Title: Ala-Lys

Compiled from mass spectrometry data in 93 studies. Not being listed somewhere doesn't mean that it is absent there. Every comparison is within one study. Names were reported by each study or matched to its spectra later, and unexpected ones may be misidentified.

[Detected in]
  feces (Mus musculus)	9 studies
  feces (Homo sapiens)	7 studies
  liver (Mus musculus)	6 studies
  cecal contents (Mus musculus)	5 studies
  cecal contents (Gallus gallus)	2 studies
  intestinal contents (Larimichthys crocea)	2 studies
  liver (Oncorhynchus mykiss)	2 studies
  intestinal contents (Acrossocheilus fasciatus)	1 study
  skin (Ahaetulla prasina)	1 study
  jejunal contents (Anas platyrhynchos)	1 study
  whole body (Anopheles coluzzii with Plasmodium falciparum)	1 study
  abdomen (Apis mellifera)	1 study
  mycelium (Aspergillus fumigatus)	1 study
  fruiting body (Auricularia heimuer)	1 study
  cultured cells (Bacillus siamensis)	1 study
  whole organism (Bombyx mori)	1 study
  liver (Bos grunniens)	1 study
  feces (Bos taurus)	1 study
  rectal contents (Bos taurus)	1 study
  copepodite (Calanus helgolandicus with Calanus finmarchicus)	1 study
  rectal contents (Capra hircus)	1 study
  ovary (Capra hircus)	1 study
  feces (Cervus elaphus)	1 study
  intestinal contents (Cyprinus carpio)	1 study
  hindgut (Cyprinus carpio)	1 study
  hindgut (Cyprinus carpio with Aeromonas hydrophila)	1 study
  mycelium (Cytospora chrysosperma)	1 study
  larva (Danio rerio)	1 study
  intestine (Eleutheronema tetradactylum)	1 study
  liver (Eleutheronema tetradactylum)	1 study
  hepatopancreas (Eriocheir sinensis)	1 study
  cecum (Gallus gallus)	1 study
  stomach (Homo sapiens)	1 study
  A549 cells (Homo sapiens)	1 study
  A549 cells (Homo sapiens with Alphainfluenzavirus influenzae)	1 study
  hepatopancreas (Macrobrachium rosenbergii)	1 study
  glioblastoma (Mus musculus)	1 study
  cecal contents (Mus musculus with Clostridioides difficile)	1 study
  duodenal contents (Mus musculus)	1 study
  jejunal contents (Mus musculus)	1 study
  ileal contents (Mus musculus)	1 study
  heart (Mus musculus)	1 study
  femur (Mus musculus)	1 study
  heart left ventricle (Mus musculus)	1 study
  feces (Mus musculus with Rhizopus microsporus)	1 study
  jejunum (Mus musculus)	1 study
  blood plasma (Mus musculus)	1 study
  4T1 tumor (Mus musculus)	1 study
  gastrocnemius muscle (Mus musculus)	1 study
  subcutaneous adipose tissue (Mus musculus)	1 study
  intestinal contents (Mus musculus)	1 study
  intestinal contents (Mus musculus with Escherichia coli)	1 study
  brain (Mus musculus)	1 study
  leaf (Nicotiana benthamiana)	1 study
  abdominal aorta (Oryctolagus cuniculus)	1 study
  feces (Panthera tigris altaica)	1 study
  flower (Piper sarmentosum)	1 study
  fruit (Piper sarmentosum)	1 study
  root (Piper sarmentosum)	1 study
  colon (Rattus norvegicus)	1 study
  cecal contents (Rattus norvegicus)	1 study
  blood plasma (Rattus norvegicus)	1 study
  INS-1 cells (Rattus norvegicus)	1 study
  liver (Rattus norvegicus)	1 study
  flower (Salix songarica)	1 study
  leaf (Salix songarica)	1 study
  cultured cells (Salmonella enterica)	1 study
  intestine (Seriola dumerili)	1 study
  intestinal contents (Siniperca chuatsi)	1 study
  cultured cells (Streptomyces virginiae)	1 study
  blood plasma (Sus scrofa)	1 study
  feces (Sus scrofa)	1 study
  longissimus dorsi muscle (Sus scrofa)	1 study
  pupa (Telenomus remus)	1 study
  compost (microbial community)	1 study
  hindgut (microbial community with Bombus terrestris)	1 study

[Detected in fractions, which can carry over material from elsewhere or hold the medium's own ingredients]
  cultured cells, culture medium (Enterococcus faecium)	1 study
  cultured cells, outer membrane vesicles (Escherichia coli)	1 study
  cultured cells, outer membrane vesicles (Lactococcus lactis)	1 study
  cultured cells, culture medium (Pseudarthrobacter oxydans)	1 study
  gut microbiome culture, culture medium (microbial community)	1 study

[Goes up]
  spontaneously hypertensive rats vs Wistar-Kyoto rats, in blood plasma of 40-week-old rats: 2.1x (n=6)
  confrontation culture with fungal pathogen vs KH13 grown alone, in mycelium of Streptomyces strain KH13 (Streptomyces virginiae) scraped from CPDA plates: 2.2x (n=3)
  sarafloxacin-resistant vs susceptible strain evolved from the same parent, in Salmonella enterica serovar Typhimurium CICC21484 cells grown in LB to exponential phase: 3.2x (n=6)

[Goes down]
  broth after Fusobacterium mortiferum growth vs uninoculated broth, in brain heart infusion broth culture medium of Fusobacterium mortiferum ATCC 25557: 1.8x (n=4)
  saline-alkali stress (pH 8.5, 0.5% NaCl) vs normal medium, in colonies of Bacillus siamensis BT-9-1 grown on YM agar: 2.2x (n=3)
  post-cholecystectomy diarrhea vs healthy, in human stool: 2.1x (n=17)
  myocardial ischemia-reperfusion (infarct border zone) vs sham, in left ventricular myocardium of male C57BL/6J mice: 4.4x (n=8)
  2 months old vs newborn, in ovaries of female Jining Gray goats: 3.4x (n=5)
  2 °C vs 26 °C for 4 h, in pupae of the egg parasitoid Telenomus remus dissected from Spodoptera frugiperda host eggs: 2.1x (n=6)

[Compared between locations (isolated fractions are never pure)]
  colonic vs duodenal contents, control mice, in Mus musculus: 37x lower (n=6)